== Liver versus dorsal skin polar metabolites in nude mice given topical ethanol ==

This compares liver with dorsal skin taken from the same nude mice 4 h after ethanol alone was swabbed on the back. The mice were vehicle controls in a study of skin absorption of resveratrol. About 100 mg of each tissue was extracted in methanol and profiled by hydrophilic-interaction LC-MS in positive ion mode.

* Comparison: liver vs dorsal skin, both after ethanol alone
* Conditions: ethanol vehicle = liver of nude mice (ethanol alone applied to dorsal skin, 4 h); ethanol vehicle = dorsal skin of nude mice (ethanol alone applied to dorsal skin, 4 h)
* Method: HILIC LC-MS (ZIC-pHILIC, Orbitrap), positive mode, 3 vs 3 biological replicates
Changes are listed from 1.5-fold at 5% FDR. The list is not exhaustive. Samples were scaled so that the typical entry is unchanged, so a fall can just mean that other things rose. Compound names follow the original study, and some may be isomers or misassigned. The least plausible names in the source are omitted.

Of 77 compounds tested, 28 were higher and 11 lower in “ethanol vehicle” than in “ethanol vehicle”.

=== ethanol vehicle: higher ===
GMP: 130×; AMP: 68×; ADP: 47×; UMP: 24×; GDP: 15×; GDP-glucose: 13×; Ophthalmic acid: 8.5×; UDP: 7.5×; UDP-glucose: 7.4×; Glutathione disulfide: 4.6×.
N-Acetylglutamic acid: 3.9×; Fructose 1,6-bisphosphate: 3.8×; CAR 3:0: 3.5×; Glycerol 2-phosphate: 3.4×; NAD+: 3.4×; Glycerophosphocholine: 2.8×; Sedoheptulose 7-phosphate: 2.1×; CAR 10:0: 1.9×; Nicotinamide: 1.9×; CDP-choline: 1.8×.
3-Carboxypropyl trimethylammonium: 1.7×; Ergothioneine: 1.7×; 6-Phosphogluconic acid: 1.7×; CAR 6:0: 1.7×; Aspartic acid: 1.7×; S-Adenosylhomocysteine: 1.6×; Histidine: 1.5×.

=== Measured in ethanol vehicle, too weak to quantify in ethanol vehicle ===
Diphosphoglyceric acid: 3/3 replicates.

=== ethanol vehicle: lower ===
Argininosuccinic acid: 25×; Arginine: 11×; Creatine: 8.6×; Asparagine: 4.8×; Uric acid: 3.8×; Serine: 3.1×; Methionine: 3×; CTP: 2.7×; Tyrosine: 2.3×; NADH: 2.2×.

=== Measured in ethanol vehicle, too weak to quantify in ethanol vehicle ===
Phosphocreatine: 3/3 replicates.

Liver is much richer in nucleotide monophosphates and diphosphates, UDP-glucose and GDP-glucose, and in glutathione disulfide and ophthalmic acid, both of which relate to hepatic glutathione metabolism. Skin has more creatine, arginine and argininosuccinate, and phosphocreatine was detected only in skin. Liver arginase keeps hepatic arginine low, and the creatine pool in skin may partly come from its thin underlying muscle layer.